# Hesperetin

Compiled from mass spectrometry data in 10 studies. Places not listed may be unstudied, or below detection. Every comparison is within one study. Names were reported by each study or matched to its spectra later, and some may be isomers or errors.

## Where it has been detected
feces (Homo sapiens) [5 studies]
leaf (Chresta hatschbachii) [1 study]
leaf (Chresta martii) [1 study]
fruit pith (Citrus reticulata) [1 study]
leaf (Espeletia spp.) [1 study]
colostrum (Homo sapiens) [1 study]
leaf (Lychnophora salicifolia) [1 study]
stem (Mentha canadensis) [1 study]